Title: Metabolites annotated in tomato (Solanum lycopersicum) leaves by positive-mode LC-MS

Leaves were taken from wild-type tomato plants and from plants overexpressing TaCRVP, a salivary effector protein of the tomato leafminer moth Tuta absoluta. Plants of each kind were left uninfested or exposed to larval feeding. The leaves were frozen, extracted with cold organic solvent and surveyed by untargeted reverse-phase liquid chromatography–mass spectrometry. Compounds were named by matching accurate mass, fragment spectra and retention time against public and in-house libraries, and this list covers all conditions together.

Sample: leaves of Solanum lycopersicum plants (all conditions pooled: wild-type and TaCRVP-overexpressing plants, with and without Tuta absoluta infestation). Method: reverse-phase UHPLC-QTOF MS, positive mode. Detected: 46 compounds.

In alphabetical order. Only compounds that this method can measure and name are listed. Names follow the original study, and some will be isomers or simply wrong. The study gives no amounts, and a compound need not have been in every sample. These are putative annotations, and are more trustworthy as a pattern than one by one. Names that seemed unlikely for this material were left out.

* 12-OPDA
* 13-OxoODE
* 5'-Methylthioadenosine
* 9-HODE
* Abscisic acid
* Adenine
* Adenosine
* Arginine
* Cytosine
* Dehydrotomatine
* Feruloylputrescine
* gamma-Glu-Leu
* gamma-Glu-Phe
* Glutamine
* Gly-Leu
* Glycerophosphocholine
* Guanine
* Ile-Gln
* Ile-Pro
* Inositol
* Leu-Asn
* Leucine
* LPC 18:1
* LPC 18:2
* LPE 16:0
* LPE 18:2
* Lys-Phe
* Lysine
* Methionine
* MG 18:2
* MG 18:3
* Moupinamide
* Nicotianamine
* Nicotinamide
* Pantothenic acid
* Phenylalanine
* Phytosphingosine
* Proline
* Riboflavin
* S-Methylmethionine
* Spermidine
* Threonine
* Trigonelline
* Tryptophan
* Tyrosine
* Valine

Several names belong to oxylipin metabolism, including the jasmonate precursor 12-OPDA and the linoleate-derived 9-HODE and 13-OxoODE. Typical Solanaceae defence compounds also appear: the steroidal glycoalkaloid dehydrotomatine and the hydroxycinnamic acid amides feruloylputrescine and moupinamide (N-feruloyltyramine). These are annotations from an untargeted database search, so individual names, especially the many short dipeptides, should be treated as tentative.